# Fission yeast (Schizosaccharomyces pombe) metabolites in 0.2% versus 2% glucose, positive-mode HILIC LC-MS

Wild-type Schizosaccharomyces pombe 972 h- was grown in minimal EMM2 medium with glucose lowered tenfold to 0.2% (11 mM), and compared with cells in standard 2% glucose. Polar metabolites from whole cells were measured by HILIC LC-MS in positive ion mode. The measured panel includes antioxidants, methylated amino acids and nucleosides, nucleotides, cofactors and CDP-linked phospholipid precursors.

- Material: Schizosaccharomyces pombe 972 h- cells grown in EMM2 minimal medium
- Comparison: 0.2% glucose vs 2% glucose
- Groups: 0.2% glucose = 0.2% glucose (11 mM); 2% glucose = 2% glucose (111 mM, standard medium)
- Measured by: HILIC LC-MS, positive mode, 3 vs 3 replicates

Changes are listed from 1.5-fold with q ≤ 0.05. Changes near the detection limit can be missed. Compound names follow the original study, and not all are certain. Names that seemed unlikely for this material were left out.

Of 24 compounds compared, 4 were higher and 2 lower in “0.2% glucose” than in “2% glucose”.

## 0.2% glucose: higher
- Ergothioneine: 3.6x, 3/3 agree, q=0.007
- Methylguanosine: 2.2x, 3/3 agree, q=0.04
- Ferrichrome: 2x, 3/3 agree, q=0.004
- CDP-ethanolamine: 1.9x, 3/3 agree, q=0.005

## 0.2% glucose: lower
- Adenosine: 3x, 3/3 agree, q=0.02
- Acetyl-CoA: 2.5x, 3/3 agree, q=0.05

Ergothioneine, a histidine-derived thiol antioxidant made by fungi, shows the largest increase. Ferrichrome, the hydroxamate siderophore that fission yeast produces, methylguanosine and CDP-ethanolamine are also higher. Adenosine and acetyl-CoA are lower at reduced glucose.